## Adenosine 2'-phosphate

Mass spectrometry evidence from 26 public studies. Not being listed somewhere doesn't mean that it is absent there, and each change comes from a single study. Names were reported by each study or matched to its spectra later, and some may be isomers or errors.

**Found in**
liver (Mus musculus) [2 studies]
brain (Mus musculus) [2 studies]
leaf (Amaranthus caudatus) [1 study]
taproot (Beta vulgaris) [1 study]
HEK293 cells (Homo sapiens) [1 study]
Ramos cells (Homo sapiens) [1 study]
PC-3M cells (Homo sapiens) [1 study]
skin (Homo sapiens) [1 study]
patient-derived xenograft tumor (Homo sapiens with Mus musculus) [1 study]
MCF-7 cells (Homo sapiens) [1 study]
glioblastoma xenograft (Homo sapiens with Mus musculus) [1 study]
pancreas (Homo sapiens) [1 study]
ISE6 cells (Ixodes scapularis with Anaplasma phagocytophilum) [1 study]
seed (Medicago truncatula) [1 study]
MSIE cells (Mus musculus) [1 study]
cecal contents (Mus musculus) [1 study]
lung (Mus musculus) [1 study]
epididymal white adipose tissue (Mus musculus) [1 study]
skeletal muscle (Mus musculus) [1 study]
visceral white adipose tissue (Mus musculus) [1 study]
prostate (Mus musculus) [1 study]
placenta (Mus musculus) [1 study]
fetal serum (Mus musculus) [1 study]
cerebral cortex (Mus musculus) [1 study]
embryonic fibroblasts (Mus musculus) [1 study]
striatum (Mus musculus) [1 study]
heart (Mus musculus) [1 study]
quadriceps muscle (Mus musculus) [1 study]
cecal content (Rattus norvegicus) [1 study]
cultured cells (Saccharomyces cerevisiae) [1 study]
heart (Sus scrofa) [1 study]

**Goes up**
Pkm2 knockout (4-hydroxytamoxifen-induced Cre-ER) vs wild type — immortalized mouse embryonic fibroblasts (Pkm2 floxed, Cre-ER) — 3.1-fold (n=4)
120 d storage at 5 °C vs at harvest — taproots of greenhouse-grown sugarbeet (Beta vulgaris) plants — 2.8-fold (n=6)

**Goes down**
ERRα knockout vs wild type — hearts of 15-week-old male FVB mice — 3-fold (n=8)
ErbB2 knock-in plus ERRα knockout vs wild type — hearts of 15-week-old male FVB mice — 4.6-fold (n=8)
ErbB2 knock-in plus ERRα knockout vs ErbB2 knock-in alone — hearts of 15-week-old male FVB mice — 3.5-fold (n=8)
cultivar Emerald Tassels vs Coral Fountain — leaves of 2-month-old greenhouse-grown Amaranthus caudatus plants — 2.4-fold (n=3)
postnatal day 56 vs postnatal day 21, vehicle-treated — liver of C57BL/6 mice — 1.6-fold (n=6)
2 mM butyrate (2 days) vs untreated — immortalized mouse small intestinal epithelial (MSIE) cells — 7.1-fold (n=4)
PDAC tumor vs non-tumor pancreatic tissue — pancreatic tissue from patients with pancreatic ductal adenocarcinoma — 1.6-fold (n=33)
KMT9α siRNA knockdown vs control siRNA (72 h) — human PC-3M prostate cancer cells — 4.2-fold (n=6)
chronic venous ulcer edge vs unwounded skin — skin biopsies from the lower leg of older human adults — 1.5-fold (n=9)
40 d storage at 12 °C vs at harvest — taproots of greenhouse-grown sugarbeet (Beta vulgaris) plants — 2.1-fold (n=6)
storage at 12 °C vs 5 °C, both for 40 d — taproots of greenhouse-grown sugarbeet (Beta vulgaris) plants — 1.7-fold (n=6)